Cystathionine

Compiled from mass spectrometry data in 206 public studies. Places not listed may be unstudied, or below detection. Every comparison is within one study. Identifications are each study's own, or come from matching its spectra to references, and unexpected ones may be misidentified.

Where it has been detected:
* liver (Mus musculus) [17 studies]
* blood plasma (Homo sapiens) [13 studies]
* blood serum (Mus musculus) [9 studies]
* blood serum (Homo sapiens) [7 studies]
* blood plasma (Mus musculus) [6 studies]
* feces (Mus musculus) [6 studies]
* urine (Homo sapiens) [5 studies]
* cultured cells (Staphylococcus aureus) [5 studies]
* cultured cells (Saccharomyces cerevisiae) [4 studies]
* brain (Mus musculus) [3 studies]
* bone marrow-derived macrophages (Mus musculus) [3 studies]
* intestinal contents (Cyprinus carpio) [2 studies]
* head (Drosophila melanogaster) [2 studies]
* blood serum (Gallus gallus) [2 studies]
* U2OS cells (Homo sapiens) [2 studies]
* A549 cells (Homo sapiens) [2 studies]
* feces (Homo sapiens) [2 studies]
* cultured cells (Komagataella phaffii) [2 studies]
* intestinal contents (Larimichthys crocea) [2 studies]
* promastigotes (Leishmania donovani) [2 studies]
* cecal contents (Mus musculus) [2 studies]
* colon contents (Mus musculus) [2 studies]
* colon (Mus musculus) [2 studies]
* gastrocnemius muscle (Mus musculus) [2 studies]
* heart (Mus musculus) [2 studies]
* cerebral cortex (Mus musculus) [2 studies]
* liver (Oncorhynchus mykiss) [2 studies]
* liver (Rattus norvegicus) [2 studies]
* blood serum (Rattus norvegicus) [2 studies]
* blood serum (Sus scrofa) [2 studies]
* whole body (Anopheles coluzzii with Plasmodium falciparum) [1 study]
* cell suspension culture (Arabidopsis thaliana) [1 study]
* mycelium (Aspergillus fumigatus) [1 study]
* fruiting body (Auricularia heimuer) [1 study]
* brain (Bombus terrestris) [1 study]
* hemolymph (Bombus terrestris) [1 study]
* midgut (Bombyx mori) [1 study]
* whole organism (Bombyx mori) [1 study]
* whole larva (Bombyx mori) [1 study]
* mesophyll cells (Brassica napus) [1 study]
* whole organism (Caenorhabditis elegans) [1 study]
* young adult (Caenorhabditis elegans) [1 study]
* cultured cells (Candida albicans) [1 study]
* cultured cells (Candida glabrata) [1 study]
* ovary (Canis lupus familiaris) [1 study]
* ovary (Capra hircus) [1 study]
* uterus (Capra hircus) [1 study]
* mycelium (Diaporthe nobilis with Bacillus velezensis) [1 study]
* whole body (Drosophila melanogaster) [1 study]
* hemolymph (Drosophila melanogaster) [1 study]
* mycelium (Fusarium oxysporum) [1 study]
* cecal contents (Gallus gallus) [1 study]
* cecum (Gallus gallus) [1 study]
* feces (Gallus gallus) [1 study]
* erythroblasts (Homo sapiens) [1 study]
* HEK293 cells (Homo sapiens) [1 study]
* liver (Homo sapiens) [1 study]
* HONE-1 cells (Homo sapiens) [1 study]
* HCT116 cells (Homo sapiens) [1 study]
* H1792 cells (Homo sapiens) [1 study]
* colostrum (Homo sapiens) [1 study]
* THLE-2 cells (Homo sapiens) [1 study]
* skin fibroblasts (Homo sapiens) [1 study]
* A549 cells (Homo sapiens with Alphainfluenzavirus influenzae) [1 study]
* pluripotent stem cells (Homo sapiens) [1 study]
* definitive endoderm (Homo sapiens) [1 study]
* SH-SY5Y cells (Homo sapiens) [1 study]
* gastric cancer cell lines (Homo sapiens) [1 study]
* A2780/DDP cells (Homo sapiens) [1 study]
* Ramos cells (Homo sapiens) [1 study]
* breast milk (Homo sapiens) [1 study]
* PC-3M cells (Homo sapiens) [1 study]
* Calu-3 cells (Homo sapiens) [1 study]
* skin (Homo sapiens) [1 study]
* HEK293T cells (Homo sapiens) [1 study]
* patient-derived xenograft tumor (Homo sapiens with Mus musculus) [1 study]
* breast tumor (Homo sapiens) [1 study]
* leukocytes (Homo sapiens) [1 study]
* MIA PaCa-2 cells (Homo sapiens) [1 study]
* uterine fluid (Homo sapiens) [1 study]
* SCC13 cells (Homo sapiens) [1 study]
* MCF-7 cells (Homo sapiens) [1 study]
* HSC-3 cells (Homo sapiens) [1 study]
* glioblastoma xenograft (Homo sapiens with Mus musculus) [1 study]
* MDA-MB-231 cells (Homo sapiens) [1 study]
* Jurkat cells (Homo sapiens) [1 study]
* MOLT-16 cells (Homo sapiens) [1 study]
* ascending aorta (Homo sapiens) [1 study]
* OVCAR-8 cells (Homo sapiens) [1 study]
* 786-O cells (Homo sapiens) [1 study]
* THP-1 cells (Homo sapiens) [1 study]
* pancreas (Homo sapiens) [1 study]
* Panc 10.05 cells (Homo sapiens) [1 study]
* HepG2 cells (Homo sapiens) [1 study]
* ISE6 cells (Ixodes scapularis) [1 study]
* ISE6 cells (Ixodes scapularis with Anaplasma phagocytophilum) [1 study]
* ISE6 cells (Ixodes scapularis with Borrelia burgdorferi) [1 study]
* ISE6 cells (Ixodes scapularis with Rickettsia buchneri) [1 study]
* anterior insular cortex (Macaca fascicularis) [1 study]
* parietal cortex (Macaca fascicularis) [1 study]
* primary visual cortex (Macaca fascicularis) [1 study]
* glioblastoma (Mus musculus) [1 study]
* duodenal contents (Mus musculus) [1 study]
* jejunal contents (Mus musculus) [1 study]
* ileal contents (Mus musculus) [1 study]
* bone marrow-derived dendritic cells (Mus musculus) [1 study]
* heart left ventricle (Mus musculus) [1 study]
* RAW264.7 cells (Mus musculus) [1 study]
* hepatocellular carcinoma (Mus musculus) [1 study]
* lung (Mus musculus) [1 study]
* small intestinal content (Mus musculus) [1 study]
* lens (Mus musculus) [1 study]
* lens fiber cells (Mus musculus) [1 study]
* skeletal muscle (Mus musculus) [1 study]
* visceral white adipose tissue (Mus musculus) [1 study]
* embryonic stem cells (Mus musculus) [1 study]
* prostate (Mus musculus) [1 study]
* placenta (Mus musculus) [1 study]
* fetal serum (Mus musculus) [1 study]
* quadriceps muscle (Mus musculus) [1 study]
* renal cortex (Mus musculus) [1 study]
* renal medulla (Mus musculus) [1 study]
* striatum (Mus musculus) [1 study]
* testis (Mus musculus) [1 study]
* longissimus dorsi muscle (Oryctolagus cuniculus) [1 study]
* abdominal aorta (Oryctolagus cuniculus) [1 study]
* rhizome (Paris fargesii) [1 study]
* rhizome (Paris forrestii) [1 study]
* rhizome (Paris polyphylla) [1 study]
* rhizome (Paris polyphylla var. yunnanensis) [1 study]
* gill (Penaeus vannamei) [1 study]
* mycelium (Penicillium italicum) [1 study]
* brain (Rattus norvegicus) [1 study]
* cecal content (Rattus norvegicus) [1 study]
* kidney (Rattus norvegicus) [1 study]
* blood plasma (Rattus norvegicus) [1 study]
* intestine (Seriola dumerili) [1 study]
* intestinal contents (Siniperca chuatsi) [1 study]
* biofilm (Staphylococcus aureus) [1 study]
* cultured cells (Streptomyces virginiae) [1 study]
* heart (Sus scrofa) [1 study]
* Sertoli cells (Sus scrofa) [1 study]
* feces (Taeniopygia guttata) [1 study]
* pupa (Telenomus remus) [1 study]
* larva (Thitarodes xiaojinensis with Ophiocordyceps sinensis) [1 study]
* fruiting body (Tremella fuciformis) [1 study]
* cultured cells (Trichosporon asahii) [1 study]
* mycelium (Verticillium dahliae) [1 study]
* enrichment culture (microbial community) [1 study]
* compost (microbial community with Agaricus bisporus) [1 study]
* supragingival dental plaque (microbial community with Homo sapiens) [1 study]

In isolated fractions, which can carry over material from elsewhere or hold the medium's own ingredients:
* duodenum, mucus (Camelus bactrianus) [1 study]
* jejunum, mucus (Camelus bactrianus) [1 study]
* ileum, mucus (Camelus bactrianus) [1 study]
* cultured cells, culture medium (Enterococcus faecium) [1 study]
* culture medium (Escherichia coli) [1 study]
* cultured cells, culture medium (Lacticaseibacillus rhamnosus) [1 study]
* MSIE cells, culture medium (Mus musculus) [1 study]
* cultured cells, culture medium (Streptomyces sp. HU2014) [1 study]

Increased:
* Newcastle disease virus infection (MOI 3, 24 h) vs mock, in human A549 lung carcinoma cells: 4.1x (n=5)
* day 21 vs day 10 of experimental autoimmune myocarditis, vehicle-treated, in blood plasma of male BALB/c mice with experimental autoimmune myocarditis: 1.7x (n=6)
* primary tolerant transplant recipients vs their healthy sibling donors, in blood plasma of adults: 1.6x (n=18)
* middle cerebral artery occlusion stroke vs sham surgery, in brain of rats: 1.8x (n=6)
* stroke ipsilateral vs sham, 1 day, in brain tissue (cortex, hippocampus and thalamus) of male C57BL/6J mice: 1.6x (n=6)
* human serum vs RPMI medium, in Staphylococcus aureus strain BPH2947 cells: 3.3x (n=6)
* fluconazole-resistant vs fluconazole-sensitive strain, both untreated, in Trichosporon asahii yeast cells cultured in YPD medium: 1.9x (n=6)
* yeast colonization vs germ-free, at 9 weeks, in feces of gnotobiotic C57BL/6J mice: 2.2x (n=4)
* antibiotic treatment vs untreated, in feces of female C57BL/6J mice: 5.1x (n=8)
* carbon tetrachloride-induced acute liver injury vs olive oil control, in liver of male C57BL/6J mice: 1.6x (n=7)
* cigarette smoke vs filtered air, 3 months, in lung of female ApoE-/- mice: 2.2x (n=9)
* cigarette smoke vs filtered air, 6 months, in lung of female ApoE-/- mice: 2.9x (n=9)
* Hi-MYC vs wild type, both on high-fat diet, in dorsolateral prostate lobes of 24-week-old FVB mice: 2.1x (n=6)
* acute wound edge day 7 vs unwounded skin, in skin biopsies from the lower leg of older human adults: 1.7x (n=13)
* acute wound edge day 7 vs day 1, in skin biopsies from the lower leg of older human adults: 1.8x (n=13)
* chronic venous ulcer edge vs unwounded skin, in skin biopsies from the lower leg of older human adults: 2.7x (n=9)

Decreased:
* cisplatin (10 µM, 24 h) vs control, in cisplatin-resistant human A2780/DDP ovarian cancer cells: 5.3x (n=3)
* thoracic aortic aneurysm vs non-diseased aorta, in surgically resected human ascending aorta tissue: 1.9x (n=21)
* postnatal day 56 vs postnatal day 21, vehicle-treated, in mid-brain segment including basal ganglia of C57BL/6 mice: 1.8x (n=6)
* ASN2 deletion vs wild type, both 3 h in DMEM, in Candida glabrata cells incubated in DMEM: 2.4x (n=6)
* definitive endoderm vs pluripotent stem cells, wild type, in definitive endoderm cells differentiated from human pluripotent stem cells vs human pluripotent stem cells: 1.8x (n=8)
* Pkm2 knockout (4-hydroxytamoxifen-induced Cre-ER) vs wild type, in immortalized mouse embryonic fibroblasts (Pkm2 floxed, Cre-ER): 2.1x (n=4)
* ketogenic diet vs control purified diet, in feces of mice: 3.5x (n=5)
* bacteria plus yeast colonization vs germ-free, at 9 weeks, in feces of gnotobiotic C57BL/6J mice: 5.7x (n=4)
* bacteria plus yeasts vs yeasts alone, at 4 weeks, in feces of gnotobiotic C57BL/6J mice: 2.6x (n=3)
* second vs first sampling time point (about 3 weeks later), in flash-frozen stool of human infants admitted to neonatal intensive care: 2.5x (n=16)
* glucose deprivation (14 h) vs high glucose, in human HSC-3 oral squamous cell carcinoma cells: 1.9x (n=5)
* smoking cessation after 3 months vs continued cigarette smoke, 6 months, in lung of female ApoE-/- mice: 2.4x (n=9)
* switch to CHTP 1.2 after 3 months vs continued cigarette smoke, 6 months, in lung of female ApoE-/- mice: 3.2x (n=9)
* 4 months old vs 2 months old, in ovaries of female Jining Gray goats: 1.7x (n=5)
* MMD knockout vs non-targeting control, in human OVCAR-8 ovarian carcinoma cells: 1.5x (n=3)
* PDAC tumor vs non-tumor pancreatic tissue, in pancreatic tissue from patients with pancreatic ductal adenocarcinoma: 3.3x (n=33)
* ISC1 strains vs Core Group strains, in cultured Leishmania donovani promastigotes (stationary phase) cloned from clinical isolates: 1.7x (n=4)

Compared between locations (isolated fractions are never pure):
* anterior insular cortex vs parietal cortex, in cerebral cortex of adult crab-eating macaques: 2.1x lower (n=5)
* ipsilateral vs contralateral hemisphere, 1 day after stroke, in brain tissue (cortex, hippocampus and thalamus) of male C57BL/6J mice: 1.5x higher (n=7)
* colonic vs duodenal contents, control mice, in Mus musculus: 2.9x higher (n=6)